HexCer 18:0;O2/22:0

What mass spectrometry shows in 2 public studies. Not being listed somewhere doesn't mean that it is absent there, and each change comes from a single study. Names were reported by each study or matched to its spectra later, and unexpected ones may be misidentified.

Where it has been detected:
- colon contents (Mus musculus): 1 study
- colon contents (Mus musculus with Trichinella spiralis): 1 study
- hippocampus (Mus musculus): 1 study

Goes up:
- Trichinella spiralis infection (8 dpi) vs uninfected, in colon contents of male C57BL/6 mice: 5.4x (n=6)